== Metabolites in yellow oat-grass (Trisetum flavescens) fine roots from a grassland biodiversity experiment ==

Fine roots of yellow oat-grass were dug up at peak biomass in soil cores from plots of a grassland biodiversity experiment near Jena, Germany. Roots attached to the sampled plant and under 2 mm thick were washed free of soil, frozen and freeze-dried. They were extracted in aqueous methanol and profiled by untargeted positive-mode liquid chromatography–mass spectrometry. Plots of different species richness are combined.

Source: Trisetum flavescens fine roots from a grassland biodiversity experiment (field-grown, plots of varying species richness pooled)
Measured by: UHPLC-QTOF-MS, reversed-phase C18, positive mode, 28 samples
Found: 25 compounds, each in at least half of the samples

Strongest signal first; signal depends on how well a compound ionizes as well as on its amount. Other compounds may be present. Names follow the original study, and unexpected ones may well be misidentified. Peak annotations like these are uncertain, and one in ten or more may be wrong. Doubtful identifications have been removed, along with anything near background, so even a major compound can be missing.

LPC 16:0; LPE 16:0; Glutamic acid; LPE 18:2; Glutamine; Arginine; 13-OxoODE: seen in 27 of 28; Adenine; LPE 18:1; 13-HOTrE; p-Coumaroylputrescine: seen in 27 of 28; Aspartic acid; gamma-Glu-Leu; Pantothenic acid; LPE 18:0: seen in 26 of 28; Pyridoxine; 1-O-Sinapoylglucose: seen in 22 of 28; MGMG 18:2: seen in 19 of 28; Roseoside: seen in 22 of 28; Ile-Pro: seen in 26 of 28; Leu-Val: seen in 25 of 28; Sinapoyl glucoside: seen in 25 of 28; Leu-Leu: seen in 21 of 28; gamma-Glu-Val: seen in 23 of 28; Ser-Ile: seen in 16 of 28.

Lysophospholipids, glutamic acid, glutamine and arginine head the named compounds, along with oxidised linolenic and linoleic acid derivatives such as 13-oxoODE. p-Coumaroylputrescine, a hydroxycinnamic acid amide of a polyamine, is the most prominent phenolic. Several small dipeptides are also present at low levels.